Metabolites detected in mouse lungs across immunosuppression, Aspergillus fumigatus infection and antifungal treatment

Whole lungs were taken under sterile conditions from mice that were untreated, immunosuppressed with cortisone acetate, infected with virulent wild-type or avirulent pptA-deficient Aspergillus fumigatus with or without voriconazole, or kept germ-free or specific-pathogen-free. The compounds listed are those detected across all of these lungs together. Because infected lungs are included, some compounds may come from the fungus or from lung bacteria as well as from mouse tissue.

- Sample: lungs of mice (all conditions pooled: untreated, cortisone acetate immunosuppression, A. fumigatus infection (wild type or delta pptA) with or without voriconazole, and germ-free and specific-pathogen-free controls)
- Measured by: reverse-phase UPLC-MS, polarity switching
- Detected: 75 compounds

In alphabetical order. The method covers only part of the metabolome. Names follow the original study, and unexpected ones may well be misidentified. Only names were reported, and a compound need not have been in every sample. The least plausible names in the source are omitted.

1-Methyladenosine; 1-Methylhistidine; 2-Deoxyribose 5-phosphate; 2-Hydroxybutyric acid; 4-Hydroxyproline; 5-Aminopentanoic acid; Acetylcholine; Adenosine; Allantoin; Arginine; Asparagine; Aspartic acid; beta-Alanine; Betaine; CAR 3:0; CAR 4:0; CAR 5:0; Carnitine; Choline; Creatine; Creatinine; Cystine; Cytidine; dCMP; Deoxycytidine.
Deoxyinosine; Deoxyuridine; GABA; Glucosamine or Galactosamine; Glucose 6-phosphate; Glutamic acid; Glutamine; Glyceric acid; Glycerol 3-phosphate; Glycine; Guanosine; Histidine; Homoarginine; Hypoxanthine; Inosine; Isoleucine; Lactic acid; Leucine; Lysine; Malic acid; Methionine; Methionine sulfoxide; Methylimidazoleacetic acid; N-Acetylneuraminic acid; N-Acetylornithine.
N6,N6,N6-Trimethyllysine; Nicotinamide; Ornithine; Pantothenic acid; Phenylalanine; Phosphocholine; Proline; Prostaglandin E2; Pyroglutamic acid; Riboflavin; SDMA; Serine; Taurine; Thiamine; Threonine; Thymidine; Trigonelline; Trimethylamine N-oxide; Tryptophan; Tyrosine; Uracil; Uric acid; Uridine; Xanthine; Xanthosine.

Purine breakdown products are well represented, running from hypoxanthine and xanthine to uric acid and allantoin; mice, unlike humans, can oxidise uric acid further to allantoin. Prostaglandin E2, a lipid mediator of inflammation, was also detected. Whole lung contains blood, so some compounds may come from the circulation rather than from lung cells.